FA 22:2

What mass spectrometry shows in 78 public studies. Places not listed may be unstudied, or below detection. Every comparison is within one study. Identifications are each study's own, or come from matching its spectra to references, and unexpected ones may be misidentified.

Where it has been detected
blood plasma (Homo sapiens) [16 studies]
blood serum (Homo sapiens) [10 studies]
blood serum (Mus musculus) [10 studies]
liver (Mus musculus) [4 studies]
feces (Homo sapiens) [3 studies]
breast milk (Homo sapiens) [2 studies]
cecal contents (Mus musculus) [2 studies]
gastrocnemius muscle (Mus musculus) [2 studies]
blood plasma (Mus musculus) [2 studies]
quadriceps muscle (Mus musculus) [2 studies]
brain (Mus musculus) [2 studies]
sperm (Crassostrea gigas) [1 study]
oocytes (Crassostrea gigas) [1 study]
feces (Felis catus) [1 study]
HEK293 cells (Homo sapiens) [1 study]
blood (Homo sapiens) [1 study]
colostrum (Homo sapiens) [1 study]
Ramos cells (Homo sapiens) [1 study]
PC-3M cells (Homo sapiens) [1 study]
lung (Homo sapiens) [1 study]
skin (Homo sapiens) [1 study]
patient-derived xenograft tumor (Homo sapiens with Mus musculus) [1 study]
breast tumor (Homo sapiens) [1 study]
meconium (Homo sapiens) [1 study]
leukocytes (Homo sapiens) [1 study]
MCF-7 cells (Homo sapiens) [1 study]
MDA-MB-231 cells (Homo sapiens) [1 study]
esophageal squamous cell carcinoma cells (Homo sapiens) [1 study]
glioblastoma xenograft (Homo sapiens with Mus musculus) [1 study]
pancreas (Homo sapiens) [1 study]
Panc 10.05 cells (Homo sapiens) [1 study]
ISE6 cells (Ixodes scapularis with Anaplasma phagocytophilum) [1 study]
tear fluid (Mus musculus) [1 study]
MSIE cells (Mus musculus) [1 study]
intestine (Mus musculus) [1 study]
lung (Mus musculus) [1 study]
lens fiber cells (Mus musculus) [1 study]
epididymal white adipose tissue (Mus musculus) [1 study]
skeletal muscle (Mus musculus) [1 study]
visceral white adipose tissue (Mus musculus) [1 study]
embryonic stem cells (Mus musculus) [1 study]
prostate (Mus musculus) [1 study]
placenta (Mus musculus) [1 study]
fetal serum (Mus musculus) [1 study]
cerebral cortex (Mus musculus) [1 study]
embryonic fibroblasts (Mus musculus) [1 study]
striatum (Mus musculus) [1 study]
heart (Mus musculus) [1 study]
feces (Mus musculus) [1 study]
abdominal aorta (Oryctolagus cuniculus) [1 study]
blood plasma (Ovis aries) [1 study]
cecal content (Rattus norvegicus) [1 study]
blood serum (Rattus norvegicus) [1 study]
blood serum (Sus scrofa) [1 study]
sausage (Sus scrofa) [1 study]
heart (Sus scrofa) [1 study]

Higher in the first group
balloon-injury atherosclerosis vs sham operation, in abdominal aorta of New Zealand white rabbits: 4.3× (n=6)
alimentary small cell lymphoma vs healthy, in feces of pet cats: 5.8× (n=11)
2 mM butyrate (2 days) vs untreated, in immortalized mouse small intestinal epithelial (MSIE) cells: 1.9× (n=4)
Hi-MYC vs wild type, both on control diet, in dorsolateral prostate lobes of 24-week-old FVB mice: 2.2× (n=6)
Hi-MYC vs wild type, both on high-fat diet, in dorsolateral prostate lobes of 24-week-old FVB mice: 2.9× (n=6)
acute wound edge day 1 vs unwounded skin, in skin biopsies from the lower leg of older human adults: 1.5× (n=13)
acute wound edge day 7 vs unwounded skin, in skin biopsies from the lower leg of older human adults: 9.2× (n=13)
acute wound edge day 7 vs day 1, in skin biopsies from the lower leg of older human adults: 4.5× (n=13)
chronic venous ulcer edge vs unwounded skin, in skin biopsies from the lower leg of older human adults: 5.7× (n=9)

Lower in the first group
transplant recipients at acute GvHD onset vs healthy sibling donors, in EDTA blood plasma of adults: 1.6× (n=12)
end-stage renal disease vs healthy, in blood serum of adults: 1.5× (n=68)
A769662 (8 h) vs DMSO, in SV40 large T-immortalized mouse embryonic fibroblasts: 1.7× (n=3)
A769662 plus erastin vs erastin alone (8 h), in SV40 large T-immortalized mouse embryonic fibroblasts: 1.9× (n=3)
antibiotic treatment vs untreated, in feces of female C57BL/6J mice: 2.9× (n=8)
ERRα knockout vs wild type, in hearts of 15-week-old male FVB mice: 1.5× (n=8)
PDAC tumor vs non-tumor pancreatic tissue, in pancreatic tissue from patients with pancreatic ductal adenocarcinoma: 1.6× (n=33)
storage at 20 °C for 4 days vs day 0, in preservative-free low-temperature pork sausage in natural porcine casing: 1.8× (n=6)
storage at 20 °C for 8 days vs day 0, in preservative-free low-temperature pork sausage in natural porcine casing: 1.9× (n=6)
storage at 20 °C for 10 days vs day 0, in preservative-free low-temperature pork sausage in natural porcine casing: 1.9× (n=6)
storage at 20 °C for 12 days vs day 0, in preservative-free low-temperature pork sausage in natural porcine casing: 2× (n=6)